Lipids of healthy mouse colon tissue, negative-ion LC-MS

Colon tissue from healthy control mice was analysed by untargeted reverse-phase LC-MS lipidomics in negative ion mode. These mice were the controls in a study of a 'pre-IBD' model, a state between irritable bowel syndrome and inflammatory bowel disease. Negative mode detects free fatty acids and acidic phospholipids (PE, PI, PS, PG, cardiolipin) well. Phosphatidylcholines and sphingolipids appear mainly as adducts.

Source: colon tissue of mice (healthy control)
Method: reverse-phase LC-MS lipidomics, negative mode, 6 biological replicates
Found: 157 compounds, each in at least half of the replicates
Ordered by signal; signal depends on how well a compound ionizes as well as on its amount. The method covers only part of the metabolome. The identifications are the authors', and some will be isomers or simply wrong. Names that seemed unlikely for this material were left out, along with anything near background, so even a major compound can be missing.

FA 20:4
FA 22:6
PE 18:0_20:4
PC 16:0_18:1
Cer 18:1;O2/16:0
PC 18:0_20:4
PE P-16:0/20:4
SM 18:1;O2/24:1
PC 18:0_18:1
SM 18:1;O2/16:0
PC 18:0_18:2
PE O-18:1_22:6
PE P-18:1/20:4
PE 18:0_18:1
Cer 18:1;O2/22:0
Cer 18:1;O2/20:0
PE 18:0_22:6
FA 22:4
FA 22:5
PE 18:0_22:4
PE O-18:1_22:4
PC 16:0_16:0
Cer 18:1;O2/24:0
PE O-18:1_18:1
PC 16:0_20:3
SM 18:1;O2/24:2
LPE 18:1
Cer 18:1;O2/18:0
LPC 18:1
PE 18:0_18:2
PE P-18:1/18:1
PC 18:1_20:4
PC 18:0_22:4
PE 18:1_20:4
PE 16:0_20:4
LPE 16:0
PC 18:0_20:3
PE O-18:0/20:4
PE 16:0_22:6
PE 16:1_18:0
PC 18:0_22:6
PC 16:0_22:4
PE O-16:0_20:4
PC 18:2_18:2
PE P-18:1/22:4
PE 18:0_22:5
PE 18:1_18:1
Cer 18:1;O2/22:1
PE 18:0_20:3
LPE 20:4
SM 18:1;O2/22:0
PE O-16:0_22:4
LPE 22:6
PE P-18:0/22:5
PC 16:0_18:0
PE O-18:0_22:4
PE P-16:0/18:2
PE 16:1_18:1
SM 18:1;O2/24:0
PG 16:0_18:1
PC 18:1_20:3
PC O-16:0_20:4
PE 18:1_22:6
PC 16:1_18:2
HexCer 18:1;O2/24:1
PE 16:0_22:4
LPC 18:2
PE 18:1_18:2
SM 18:2;O2/16:0
PC 18:2_22:6
PI 16:0_20:4
PE 18:2_18:2
PE O-18:0_18:1
SM 18:1;O2/20:0
Cer 18:0;O2/16:0
PG 18:1_22:6
PE 16:0_22:5
PI 16:0_20:3
Cer 18:0;O2/24:1
PG 18:1_18:2
PI 18:1_20:4
PC O-16:0_16:0
Cer 18:1;O2/14:0
PS 18:0_22:6
PC 18:0_22:5
Cer 18:0;O2/18:0
LPE 18:2
PS 18:0_20:4
PE O-18:0_22:5
PE 18:2_22:6
PE 16:0_20:3
PE O-18:0_18:2
LPC 22:6
PI 18:0_20:3
LPE 22:4
HexCer 18:1;O2/24:0
PG 18:0_18:1
PE 18:0_20:2
Cer 18:1;O2/24:1
PE 18:2_20:4
PG 18:1_20:4
PC O-18:0_20:4
Cer 18:1;O2/23:0
PS 18:0_18:1
PI 16:0_18:2
PE 16:1_20:4
LPC 20:3
PI 18:0_18:2
SM 18:1;O2/22:1
LPE 22:5
CL 18:1_18:2_18:2_18:2
LPE 16:1
PE 16:0_20:5
PE O-16:0_18:2
PS 18:0_22:4
Cer 18:0;O2/22:0
Cer 18:0;O2/20:0
Cer 18:1;O2/24:2
LPE 20:3
PG 16:0_16:0
CL 18:1_18:1_18:2_18:2
PG 18:2_18:2
CL 18:2_18:2_18:2_18:2
SM 18:1;O2/23:1
PG 18:0_22:6
PE 16:0_16:1
Cer 18:0;O2/24:0
PE 16:1_22:6
PI 16:0_22:6
PE 16:0_18:3
CL 18:2_18:2_18:2_20:4
CL 18:1_18:2_18:2_20:4
HexCer 18:1;O2/20:0
PE 16:1_18:2
LPE 20:0
PG 16:0_20:4
PG 16:0_18:2
PG 18:0_20:4
PI 18:1_18:2
CL 16:1_18:1_18:2_18:2
PS 18:0_22:5
PI 18:0_22:6
PS 18:0_18:2
PE 16:0_18:0
PI 18:0_18:1
PG 16:1_18:1
PI 16:0_16:1
PG 16:0_16:1
PI 18:0_22:4
CL 16:0_18:1_18:2_18:2
PI 18:0_22:5
CL 16:1_18:2_18:2_18:2
PI 18:1_18:1
PG 16:0_22:6
CL 18:1_18:1_18:1_18:2
LPS 18:0
LPI 18:0

Free arachidonic acid (20:4) and docosahexaenoic acid (22:6) rank highest, which partly reflects how readily free fatty acids ionize in negative mode. Phosphatidylethanolamines carrying 20:4 or 22:6 are prominent, including plasmalogens such as PE P-16:0/20:4 and P-18:1/20:4. Ceramides and sphingomyelins with 16- to 24-carbon acyl chains are also prominent.